== PC O-16:1_18:2 ==

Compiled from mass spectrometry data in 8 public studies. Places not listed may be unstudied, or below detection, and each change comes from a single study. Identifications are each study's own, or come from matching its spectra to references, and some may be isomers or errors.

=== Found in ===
  blood serum (Homo sapiens) [2 studies]
  blood plasma (Homo sapiens) [2 studies]
  breast cancer xenograft (Homo sapiens with Mus musculus) [1 study]
  breast cancer xenograft (Homo sapiens with Mus musculus with Gallus gallus) [1 study]
  kidney (Mus musculus) [1 study]
  blood serum (Mus musculus) [1 study]
  backfat (Sus scrofa) [1 study]

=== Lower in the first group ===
  kidneys of 8-month-old female C57BL/6J mice; high-fat diet vs normal control chow: 1.8x (n=3)